Lipid composition of lateral flank blubber from adult stranded bottlenose dolphins (Tursiops truncatus)

Blubber was taken from the flank below the dorsal fin of adult bottlenose dolphins found dead along the Yucatan coast of Mexico, then lyophilized and extracted for lipids. A targeted LC-MS/MS panel covering about a thousand species across glycerolipid, sterol ester, phospholipid and sphingolipid classes was quantified against a mixture of internal standards. Blubber is the thick subcutaneous fat layer of cetaceans and serves as insulation and energy store.

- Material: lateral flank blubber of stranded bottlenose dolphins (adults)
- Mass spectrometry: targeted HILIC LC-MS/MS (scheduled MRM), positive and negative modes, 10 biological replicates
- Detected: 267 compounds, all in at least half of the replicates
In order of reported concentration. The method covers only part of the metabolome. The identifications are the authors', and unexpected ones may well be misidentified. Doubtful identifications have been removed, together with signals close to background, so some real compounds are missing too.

1. TG 16:1_34:2
2. TG 18:1_34:2
3. TG 18:1_34:1
4. TG 18:1_32:1
5. TG 16:1_36:2
6. TG 16:1_32:2
7. TG 16:1_34:1
8. TG 18:1_32:2
9. TG 16:0_34:2
10. TG 16:1_32:1
11. TG 18:1_30:1
12. TG 18:1_33:1
13. TG 20:4_34:2
14. TG 16:0_36:2
15. TG 18:1_31:1
16. TG 14:0_34:2
17. TG 22:6_32:1
18. TG 16:1_30:1
19. TG 16:1_36:1
20. TG 20:4_32:2
21. TG 16:1_32:0
22. TG 16:1_35:2
23. TG 22:6_32:2
24. TG 18:0_34:2
25. TG 18:1_30:2
26. TG 16:1_33:2
27. TG 18:1_34:3
28. TG 17:0_34:2
29. TG 18:2_34:2
30. TG 20:4_30:1
31. TG 22:5_32:2
32. TG 20:1_32:1
33. TG 22:6_30:1
34. TG 16:1_30:2
35. TG 18:2_36:2
36. TG 20:5_32:1
37. TG 20:5_32:2
38. TG 20:4_36:1
39. CE 18:1
40. CE 16:1
41. TG 16:1_38:5
42. TG 18:2_32:2
43. TG 20:3_34:2
44. TG 16:1_38:3
45. TG 16:1_36:4
46. TG 16:1_36:5
47. TG 18:1_32:3
48. TG 20:2_34:1
49. TG 20:4_30:2
50. DG 18:1_18:1
51. DG 16:1_18:1
52. TG 18:1_37:0
53. TG 16:1_32:3
54. DG 16:1_16:1
55. CE 22:4
56. DG 16:1_20:4
57. TG 20:2_32:2
58. TG 16:1_38:4
59. TG 16:1_35:3
60. CE 16:0
61. DG 18:1_20:4
62. MG 18:1
63. TG 18:3_32:2
64. TG 17:0_30:1
65. CE 20:4
66. DG 18:1_22:6
67. TG 14:0_35:2
68. DG 18:1_22:4
69. CE 22:6
70. DG 16:1_22:6
71. CE 22:5
72. DG 18:0_22:6
73. DG 18:1_20:1
74. DG 18:0_18:1
75. CE 20:0
76. DG 18:1_20:5
77. DG 18:1_22:5
78. TG 18:2_33:2
79. TG 18:2_31:1
80. DG 16:1_18:0
81. CE 18:0
82. DG 16:0_18:1
83. CE 14:0
84. DG 18:1_18:2
85. CE 18:2
86. DG 16:1_18:2
87. CE 20:5
88. CE 20:1
89. CE 18:3
90. DG 16:0_22:6
91. DG 16:0_20:4
92. DG 16:0_16:1
93. TG 14:0_38:4
94. DG 18:2_20:4
95. DG 16:0_18:0
96. DG 14:0_16:1
97. DG 16:0_16:0
98. PI 18:0_20:4
99. LPE 18:0
100. PC 16:0_18:1
101. LPE 18:1
102. PC 18:0_18:1
103. PC 16:0_16:0
104. LPC 18:0
105. PS 18:0_18:0
106. LPC 18:1
107. LPC 16:0
108. LPE 16:0
109. PE P-16:0/18:1
110. LPE 20:4
111. SM 18:1;O2/20:1
112. PC 18:1_18:1
113. PE P-18:0/18:1
114. PE P-18:1/18:1
115. PE P-18:0/20:4
116. PE 18:0_18:1
117. PS 18:0_18:1
118. PI 18:0_18:1
119. PC 16:1_18:1
120. PG 16:0_18:1
121. HexCer with a 24:1 acyl chain
122. PS 18:1_20:4
123. PE 16:1_18:1
124. PE P-16:0/20:4
125. PI 18:1_20:4
126. PI 18:0_18:0
127. PC 16:0_16:1
128. PI 18:0_20:3
129. PC 18:0_20:4
130. PG 18:1_18:1
131. PC 14:0_16:0
132. LPE 16:1
133. PS 18:1_18:1
134. LPE 22:4
135. PI 18:1_18:1
136. PI 16:0_20:4
137. PE P-18:1/20:4
138. PE 18:0_20:4
139. LPE 20:1
140. SM 18:1;O2/26:1
141. LPE 18:2
142. PC 16:0_20:4
143. PC 18:0_18:0
144. HexCer with a 22:1 acyl chain
145. LPC 20:4
146. PE 16:0_18:1
147. PE P-18:1/16:0
148. PE 18:1_18:1
149. PE P-16:0/22:4
150. LPC 16:1
151. PI 16:0_18:1
152. PI 16:0_18:0
153. PC 16:0_18:0
154. PG 18:0_18:1
155. SM 18:1;O2/26:0
156. PG 16:0_16:1
157. PG 14:0_18:1
158. PS 18:0_20:4
159. PG 16:0_16:0
160. PE P-18:0/22:4
161. PG 14:0_14:0
162. LPG 16:0
163. Cer 18:1;O2/22:1
164. PG 14:0_16:0
165. LPE 22:5
166. PC 16:1_18:2
167. LPG 18:1
168. LPC 18:2
169. PG 16:1_18:1
170. LPE 20:3
171. PI 16:1_18:0
172. LPC 20:0
173. PE P-18:1/16:1
174. LPC 20:1
175. LPG 14:0
176. PE O-18:0/18:1
177. PE P-18:1/22:4
178. PE 18:0_22:4
179. PI 18:0_20:5
180. LPE 20:5
181. PI 18:0_18:2
182. PC 18:1_18:2
183. LPE 20:2
184. Cer 18:1;O2/20:1
185. PE 16:0_16:0
186. PE P-16:0/22:5
187. PE P-18:0/22:5
188. LPC 20:3
189. LPE 22:6
190. PE P-16:0/18:0
191. PI 18:0_22:4
192. Cer 18:1;O2/20:0
193. PE O-18:0/16:0
194. PE 16:0_16:1
195. PC 18:0_22:6
196. LPC 14:0
197. Cer 18:0;O2/16:0
198. PE O-18:0/20:4
199. PI 18:0_20:2
200. PE 18:0_18:0
201. Cer 18:1;O2/18:1
202. LPE 14:0
203. PE P-18:0/16:0
204. LPG 18:0
205. LPC 20:2
206. HexCer with a 26:1 acyl chain
207. HexCer with a 24:0 acyl chain
208. PE 16:0_20:4
209. PE P-18:0/20:3
210. PE 18:0_20:3
211. PE O-16:0/18:1
212. PE P-16:1/18:1
213. Cer 18:1;O2/22:0
214. Cer 18:1;O2/18:0
215. HexCer with a 20:1 acyl chain
216. LPS 18:0
217. Cer 18:1;O2/24:0
218. PE P-16:0/20:3
219. LPG 16:1
220. PE 18:0_22:5
221. PG 14:0_18:0
222. PI 16:0_18:2
223. PC 16:0_22:6
224. PE P-18:1/22:5
225. PE 18:0_22:6
226. PG 18:0_20:4
227. LPE 18:3
228. PE P-18:0/22:6
229. PE P-18:1/20:1
230. PI 16:0_16:0
231. PG 18:1_18:2
232. PG 16:0_18:0
233. HexCer 18:1;O2/18:1
234. LPC 20:5
235. PE O-16:0/20:4
236. HexCer with a 22:0 acyl chain
237. PG 16:0_18:2
238. PE P-18:1/18:2
239. PE P-18:0/20:1
240. PG 18:1_20:4
241. PG 16:0_20:4
242. Cer 18:0;O2/18:0
243. PG 18:0_18:0
244. HexCer 18:1;O2/16:0
245. PG 18:1_20:3
246. PE P-18:1/22:6
247. PG 18:0_20:3
248. PG 18:1_20:2
249. PE P-18:1/20:5
250. HexCer 18:0;O2/20:0
251. PG 16:0_20:3
252. PG 18:1_20:1
253. PG 18:0_20:2
254. HexCer 18:1;O2/14:0
255. PG 16:1_18:2
256. PG 14:0_18:2
257. PG 18:0_20:1
258. PG 18:0_22:4
259. PG 18:2_18:2
260. HexCer with a 26:0 acyl chain
261. PG 18:0_22:5
262. PG 18:1_18:3
263. PG 18:2_22:4
264. PG 18:1_22:4
265. HexCer 18:1;O2/20:0
266. PG 18:0_22:6
267. PE P-16:0/18:3

Triacylglycerols fill nearly every top position, as expected for a fat-storage tissue; cholesteryl esters and diacylglycerols follow, and membrane phospholipids and ceramides rank much lower. Most of the top triacylglycerols carry a palmitoleoyl (16:1) or oleoyl (18:1) chain, with the other two chains reported only as a summed composition. The animals were stranded carcasses at different stages of decomposition, which may alter labile lipids.